# Arabinonic acid

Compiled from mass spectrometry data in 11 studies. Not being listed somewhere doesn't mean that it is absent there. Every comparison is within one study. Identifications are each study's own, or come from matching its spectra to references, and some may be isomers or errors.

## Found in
urine (Homo sapiens)  2 studies
root (Arabidopsis thaliana)  1 study
fermented soybean (Glycine max)  1 study
blood serum (Homo sapiens)  1 study
feces (Homo sapiens)  1 study
blood plasma (Homo sapiens)  1 study
hepatopancreas (Penaeus vannamei)  1 study
leaf (Pisum sativum)  1 study
whole plant (Spirodela polyrhiza)  1 study
grain flour (Triticum aestivum)  1 study
fermented soybean (microbial community with Glycine max)  1 study

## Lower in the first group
black soybeans during Sojae Semen Praeparatum fermentation; day 5 pre-fermentation vs day 0 steamed beans: 3.7× (n=3)